## White versus full red FaCMT3 mutant strawberry fruit, positive-ion LC-MS metabolites

Fruit of FaCMT3 mutant lines of cultivated strawberry 'Benihoppe' was compared at the white, unripe stage and the full red, ripe stage. FaCMT3 is a chromomethylase that maintains DNA methylation at CHG sites. Metabolites were profiled by reverse-phase UPLC-QTOF MS in positive-ion mode.

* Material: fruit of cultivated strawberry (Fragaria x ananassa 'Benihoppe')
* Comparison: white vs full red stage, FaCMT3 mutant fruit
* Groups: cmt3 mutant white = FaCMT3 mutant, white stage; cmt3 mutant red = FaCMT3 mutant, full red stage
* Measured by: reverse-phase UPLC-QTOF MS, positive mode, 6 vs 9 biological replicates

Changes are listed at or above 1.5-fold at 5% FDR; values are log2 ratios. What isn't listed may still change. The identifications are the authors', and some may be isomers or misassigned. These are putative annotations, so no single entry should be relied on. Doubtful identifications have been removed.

Of 42 compounds compared, 12 were higher and 5 lower in “cmt3 mutant white” than in “cmt3 mutant red”.

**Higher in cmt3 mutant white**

| compound | log2 ratio | same direction in | q |
| --- | --- | --- | --- |
| Adenosine | +3.2 | 6/6 | 0.04 |
| Deoxyadenosine | +2.8 | 6/6 | 0.0003 |
| Pantothenic acid | +2.8 | 6/6 | 0.0003 |
| 5'-Methylthioadenosine | +2.6 | 6/6 | 0.001 |
| Histidine | +2.0 | 6/6 | 0.01 |
| Phosphocholine | +1.8 | 6/6 | 0.04 |
| Glycerophosphocholine | +1.4 | 6/6 | 0.008 |
| Brevifolincarboxylic acid | +1.4 | 6/6 | 0.04 |
| Naringenin | +1.3 | 6/6 | 0.04 |
| Arginine | +1.3 | 6/6 | 0.04 |
| 12-Hydroxyjasmonic acid | +0.9 | 6/6 | 0.04 |
| Choline | +0.9 | 6/6 | 0.04 |

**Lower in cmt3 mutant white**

| molecule | log2 ratio | same direction in | q |
| --- | --- | --- | --- |
| MG 18:1 | -3.7 | 6/6 | 0.0007 |
| gamma-Dodecalactone | -3.2 | 6/6 | 0.0002 |
| Coumaric acid O-glucoside | -3.1 | 6/6 | 0.01 |
| Fructose | -1.1 | 6/6 | 0.04 |
| Pipecolic acid | -0.8 | 6/6 | 0.04 |

White fruit has more adenosine, deoxyadenosine, 5'-methylthioadenosine, phosphocholine, glycerophosphocholine and choline. Ripe red fruit has more of the aroma lactone gamma-dodecalactone, p-coumaric acid glucoside, MG 18:1 and fructose. Only mutant fruit is compared, and the two stages draw on partly different mutant lines.